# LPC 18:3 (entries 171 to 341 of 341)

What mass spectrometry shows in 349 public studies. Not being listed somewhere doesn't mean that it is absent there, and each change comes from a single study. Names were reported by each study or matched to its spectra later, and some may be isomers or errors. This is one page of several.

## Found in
- leaf (Nicotiana tabacum) | 1 study
- root (Nicotiana tabacum) | 1 study
- abdominal aorta (Oryctolagus cuniculus) | 1 study
- seed (Oryza sativa) | 1 study
- colonic contents (Ovis aries) | 1 study
- root (Paeonia lactiflora) | 1 study
- rhizome (Paris fargesii) | 1 study
- rhizome (Paris forrestii) | 1 study
- rhizome (Paris polyphylla) | 1 study
- rhizome (Paris polyphylla var. yunnanensis) | 1 study
- pod (Phaseolus vulgaris) | 1 study
- leaf (Piper sarmentosum) | 1 study
- flower (Piper sarmentosum) | 1 study
- fruit (Piper sarmentosum) | 1 study
- root (Piper sarmentosum) | 1 study
- stem (Piper sarmentosum) | 1 study
- leaf (Plantago lanceolata) | 1 study
- fine root (Plantago lanceolata) | 1 study
- leaf (Plantago media) | 1 study
- fine root (Plantago media) | 1 study
- leaf (Populus deltoides) | 1 study
- leaf (Prunella vulgaris) | 1 study
- fine root (Prunella vulgaris) | 1 study
- root (Prunus mume with Prunus persica) | 1 study
- root (Prunus mume) | 1 study
- cultured cells (Pseudo-nitzschia multistriata) | 1 study
- leaf (Ranunculus acris) | 1 study
- fine root (Ranunculus acris) | 1 study
- esophagus (Rattus norvegicus) | 1 study
- lung (Rattus norvegicus) | 1 study
- myocardium (Rattus norvegicus) | 1 study
- callus (Rhododendron bailiense) | 1 study
- bark (Salix integra) | 1 study
- bark (Salix miyabeana) | 1 study
- flower (Salix songarica) | 1 study
- leaf (Salix songarica) | 1 study
- bark (Salix × jiangsuensis) | 1 study
- shoot (Secale cereale) | 1 study
- liver (Silurus meridionalis) | 1 study
- shoot (Solanum tuberosum) | 1 study
- leaf (Solanum tuberosum with Phytophthora infestans) | 1 study
- root (Sorghum bicolor) | 1 study
- backfat (Sus scrofa) | 1 study
- abdominal subcutaneous adipose tissue (Sus scrofa) | 1 study
- perivascular adipose tissue (Sus scrofa) | 1 study
- bone marrow adipose tissue (Sus scrofa) | 1 study
- mesenteric adipose tissue (Sus scrofa) | 1 study
- epicardial adipose tissue (Sus scrofa) | 1 study
- omental adipose tissue (Sus scrofa) | 1 study
- subcutaneous adipose tissue (Sus scrofa) | 1 study
- intermuscular adipose tissue (Sus scrofa) | 1 study
- mammary adipose tissue (Sus scrofa) | 1 study
- pericardial adipose tissue (Sus scrofa) | 1 study
- perirenal adipose tissue (Sus scrofa) | 1 study
- retroperitoneal adipose tissue (Sus scrofa) | 1 study
- spleen-associated adipose tissue (Sus scrofa) | 1 study
- leaf (Taraxacum officinale) | 1 study
- fine root (Taraxacum officinale) | 1 study
- larva (Tenebrio molitor) | 1 study
- larva (Thitarodes xiaojinensis) | 1 study
- larva (Thitarodes xiaojinensis with Ophiocordyceps sinensis) | 1 study
- leaf (Trisetum flavescens) | 1 study
- anther (Triticum aestivum) | 1 study
- anther (Triticum aestivum with Fusarium graminearum) | 1 study
- leaf (Vicia cracca) | 1 study
- fine root (Vicia cracca) | 1 study
- flower (Vitex negundo) | 1 study
- stem (Vitex negundo) | 1 study
- leaf (Vitex negundo) | 1 study
- cane (Vitis vinifera) | 1 study
- berry (Vitis vinifera) | 1 study
- fermented mung bean sour liquid (microbial community with Vigna radiata) | 1 study
- pasture forage (microbial community) | 1 study
- rhizosphere soil (microbial community with Carthamus tinctorius) | 1 study
- fermented vegetable (microbial community with Brassica napus with Allium chrysanthum) | 1 study
- stinky tofu brine (microbial community with Glycine max) | 1 study

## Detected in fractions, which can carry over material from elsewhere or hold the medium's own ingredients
- root apoplastic fluid, culture medium (Brassica rapa with Pseudomonas sp.) | 1 study
- root exudates (Brassica rapa) | 1 study
- leaf, nanovesicles (Eruca vesicaria subsp. sativa) | 1 study
- root, root exudates (Glycine max) | 1 study
- fruit, extracellular vesicles (Hippophae rhamnoides) | 1 study
- root, root exudates (Musa acuminata) | 1 study
- root, root exudate (Prunus persica) | 1 study
- hydroponic culture solution, root exudates (Pseudostellaria heterophylla) | 1 study
- hydroponic culture solution, root exudates (Pseudostellaria heterophylla with Peucedanum praeruptorum) | 1 study

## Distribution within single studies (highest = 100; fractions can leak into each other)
- Capsicum annuum: fruit stalk 100, placenta 36, calyx 32, pericarp 11, down to seed 5
- Vitex negundo: leaf 100, flower 36, stem 17
- Vitex negundo: leaf 100, flower 84, stem 15
- Camellia lanceoleosa: stem 100, root 85, seed coat 51, flower 45, down to seed kernel 7

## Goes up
- balloon-injury atherosclerosis vs sham operation, in abdominal aorta of New Zealand white rabbits: 7× (n=6)
- ethanol-fed (alcoholic liver injury) vs control diet, both gavaged with PBS, in serum of mice: 1.7× (n=5)
- heifers vs growing heifers, both under normal conditions, in blood serum of Holstein dairy cattle: 2× (n=6)
- lactating cows vs heifers, both under normal conditions, in blood serum of Holstein dairy cattle: 2.2× (n=6)
- 80 µmol/L gadolinium (8 days) vs normal medium, in Euglena gracilis cultured cells: 7.4× (n=3)
- 15 ppt vs 1 ppt salinity, both with 100 µg/L norfloxacin, in cells of the halotolerant microalga Chlorella sp. AMC-2 grown in synthetic aquaculture wastewater with 100 µg/L norfloxacin: 3.8× (n=3)
- 50 vs 30 days after pollination, in embryos of developing Juglans mandshurica fruit: 3.9× (n=3)
- 70 vs 30 days after pollination, in embryos of developing Juglans mandshurica fruit: 3.9× (n=3)
- 12 h vs 1 h of fermentation, in mung bean sour liquid, a traditionally fermented food: 1.6× (n=6)
- 250 vs 0 kg N/ha applied nitrogen, ADAS Rosemaund 2014, in groats of field-grown oat (Avena sativa) cultivars Balado, Gerald, Mascani and Tardis: 1.9× (n=7)
- 280 vs 0 kg N/ha applied nitrogen, ADAS Rosemaund 2015, in groats of field-grown oat (Avena sativa) cultivars Balado, Gerald, Mascani and Tardis: 1.6× (n=11)
- 200 vs 0 kg N/ha applied nitrogen, Lydbury North 2014, in groats of field-grown oat (Avena sativa) cultivars Balado, Gerald, Mascani and Tardis: 1.7× (n=12)
- loquat honey vs loquat nectar, in mature loquat (Eriobotrya japonica) honey made by honey bees vs floral nectar of loquat (Eriobotrya japonica): 27× (n=3)
- high-fat diet vs control diet, in intestinal contents of largemouth bass (Micropterus salmoides): 2.3× (n=6)
- Asian longhorned beetle adult feeding (48 h) vs no beetles, in leaves of Populus deltoides 'Shalinyang' poplar trees: 19× (n=3)
- ino80 mutant vs wild type, 12 h after Botrytis cinerea inoculation, in leaves of 5-6-week-old Arabidopsis thaliana plants: 2.5× (n=6)
- post-herbivory (6 weeks after leaf beetle feeding) vs no herbivory, in surface-sterilized leaves of field-grown Camellia sinensis (cultivar Zhuyeqi) tea plants: 3.4× (n=3)
- PEG-6000 osmotic stress (48 h) vs before treatment, in leaves of Zea mays B73 seedlings: 1.8× (n=3)
- PEG-6000 osmotic stress (96 h) vs before treatment, in leaves of Zea mays B73 seedlings: 1.6× (n=3)
- P. infestans 96 hpi vs before inoculation, susceptible cultivar Favorita, in leaves of potato (Solanum tuberosum) plantlets: 7.6× (n=6)
- P. syringae DC3000 vs mock (72 h), wild type Col-0, in leaves of 5-week-old Arabidopsis thaliana plants (Col-0 background): 2× (n=4)
- P. syringae DC3000 vs mock (72 h), med16 mutant, in leaves of 5-week-old Arabidopsis thaliana plants (Col-0 background): 12× (n=4)
- P. syringae DC3000 vs mock (72 h), med18 mutant, in leaves of 5-week-old Arabidopsis thaliana plants (Col-0 background): 3.3× (n=4)
- P. syringae DC3000 vs mock (72 h), cdk8 mutant, in leaves of 5-week-old Arabidopsis thaliana plants (Col-0 background): 11× (n=4); this study has 3 more such comparisons
- 2-h nighttime restricted feeding vs ad libitum regular diet, in liver of young male C57BL/6J mice: 1.6× (n=5)
- high-fat diet vs control diet, in liver of male ICR mice: 1.8× (n=6)
- 6 months vs 0 months of storage at 2 °C, cultivar Yanlong, in kernels of Chinese chestnut (Castanea mollissima) nuts stored at 2 °C: 2.5× (n=3)
- 6 months vs 0 months of storage at 2 °C, cultivar Yanshanzaofeng, in kernels of Chinese chestnut (Castanea mollissima) nuts stored at 2 °C: 2.7× (n=3)
- apple orchard intercropping at Lijiang vs soybean–safflower rotation at Chenghai, in rhizosphere soil of flowering safflower (Carthamus tinctorius) in field plots in Yunnan: 9× (n=6)
- Prunus mume rootstock vs Prunus persica rootstock, in root graft interface of Prunus mume 'Longyan' grafted plants: 3.8× (n=6)
- October (5 °C soil, cold acclimation) vs September (20 °C soil), cv. Blue Moon, in roots of field-grown Medicago sativa (alfalfa) on saline-alkali soil: 1.7× (n=4)
- 5 d rewatering after drought vs drought, cultivar WL168, in roots of alfalfa (Medicago sativa) seedlings: 2.1× (n=6)
- high light vs control light, 24 h, in leaf rosettes of soil-grown Arabidopsis thaliana Columbia plants: 2.1× (n=3)
- high light vs control light, 48 h, in leaf rosettes of soil-grown Arabidopsis thaliana Columbia plants: 2.7× (n=3)
- high-oil cultivar Liaodou 90 vs high-protein cultivar Liaodou 84, in developing seeds (R6 stage) of field-grown Glycine max: 3.1× (n=6)
- ire1a ire1b double mutant vs wild type, both on 30 ng/ml tunicamycin, in shoots of 14-day-old Arabidopsis thaliana seedlings grown in vitro: 1.7× (n=6)
- 120 vs 90 days after planting, in tubers of 'Tiegun' yam (Dioscorea polystachya): 6.4× (n=6)
- 150 vs 90 days after planting, in tubers of 'Tiegun' yam (Dioscorea polystachya): 7.7× (n=6)
- 180 vs 90 days after planting, in tubers of 'Tiegun' yam (Dioscorea polystachya): 17× (n=6)

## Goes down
- Fusarium graminearum co-culture 24 h vs 0 h, in anthers of Triticum aestivum plants at flowering: 13× (n=3)
- acute GvHD onset vs no GvHD, both after allogeneic stem cell transplant, in EDTA blood plasma of adults: 1.5× (n=12)
- transplant recipients at acute GVHD onset vs healthy sibling donors, in human EDTA blood plasma from adults in HLA-identical sibling stem cell transplant pairs: 1.5× (n=26)
- fatal vs asymptomatic COVID-19, in serum of adult COVID-19 patients without major comorbidities: 1.7× (n=16)
- chronic hepatitis B immune tolerant phase vs healthy, in human blood serum: 1.7× (n=18)
- chronic hepatitis B immune active phase vs healthy, in human blood serum: 1.8× (n=12)
- chronic hepatitis B HBeAg-negative phase vs healthy, in human blood serum: 1.6× (n=19)
- fermentation day 5 vs day 0, in Huang Suan fermented vegetable made from young rapeseed pods and Allium chrysanthum: 2.2× (n=3)
- fermentation day 20 vs day 0, in Huang Suan fermented vegetable made from young rapeseed pods and Allium chrysanthum: 5.6× (n=3)
- DBP-contaminated vs uncontaminated soil, high-accumulation variety, in leaves of 45-day-old pot-grown choysum (Brassica rapa var. parachinensis): 2.6× (n=6)
- Wusu vs Shihezi origin, in leaves of Salix songarica: 3.8× (n=3)
- after vs before solid-state fermentation with Aspergillus cristatus, in Epimedium brevicornu leaf material for solid-state fermentation: 5.6× (n=3)
- tetracycline vs saline, in liver of male ICR mice: 2.3× (n=7)
- high-dose etomidate vs control, in right hepatic lobe of mice: 1.5× (n=5)
- chemical plus bio-organic fertilizer vs chemical fertilizer alone, in roots of Nicotiana tabacum plants grown in rhizoboxes: 2× (n=3)
- 5 d rewatering after drought vs drought, cultivar Ganon 3, in roots of alfalfa (Medicago sativa) seedlings: 2.8× (n=6)
- 7 d drought vs well watered, cultivar WL168, in roots of alfalfa (Medicago sativa) seedlings: 2.1× (n=6)
- 10 vs 7 days after flowering, cultivar 9311, in developing grains of field-grown Oryza sativa: 1.6× (n=4)
- 10 vs 7 days after flowering, cultivar Nongken 58, in developing grains of field-grown Oryza sativa: 1.8× (n=4)
- 10 vs 7 days after flowering, cultivar Qingfengai, in developing grains of field-grown Oryza sativa: 1.8× (n=4)
- tunicamycin (100 ng/ml) vs DMSO, wild type, in shoots of 14-day-old Arabidopsis thaliana seedlings grown in vitro: 3.2× (n=6)
- high-fat diet vs standard diet, wild type, in skeletal muscle of adult male C57BL/6J mice: 1.6× (n=5)
- 15 days vs 0 days of fermentation, in Changsha stinky tofu fermentation brine: 16× (n=6)
- 30 days vs 0 days of fermentation, in Changsha stinky tofu fermentation brine: 11× (n=6)
- 45 days vs 0 days of fermentation, in Changsha stinky tofu fermentation brine: 4.8× (n=6)
- 60 days vs 0 days of fermentation, in Changsha stinky tofu fermentation brine: 4.9× (n=6)

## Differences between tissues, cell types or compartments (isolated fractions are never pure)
- calyx vs pericarp, in Capsicum annuum: 3.1× higher (n=3)
- colonic vs duodenal contents, control mice, in Mus musculus: 4.9× lower (n=6)
- flower vs stem, in Vitex negundo: 2× higher (n=3)
- flower vs leaf, in Vitex negundo: 2.3× lower (n=3)
- flower vs leaf, both from Shihezi, in Salix songarica: 1.7× lower (n=3)
- flower vs leaf, in Camellia lanceoleosa: 1.9× higher (n=3)
- stipe vs calyx, in Capsicum annuum: 2.7× higher (n=3)
- leaf vs fine root, in Arrhenatherum elatius: 11× higher (n=24)
- leaf vs fine root, in Geranium pratense: 16× higher (n=19)
- leaf vs fine root, in Trisetum flavescens: 10× higher (n=28)
- leaf vs fine root, in Vicia cracca: 11× higher (n=30)
- phloem vs leaf, untreated trees, in Populus deltoides: 10× lower (n=3)
- placenta vs pericarp, in Capsicum annuum: 3.4× higher (n=3)
- root vs leaf, in Camellia lanceoleosa: 3.3× higher (n=3)
- seed kernel vs seed coat, in Camellia lanceoleosa: 7.9× lower (n=3)
- stem vs leaf, in Vitex negundo: 4.9× lower (n=3)
- stem vs leaf, in Camellia lanceoleosa: 3.8× higher (n=3)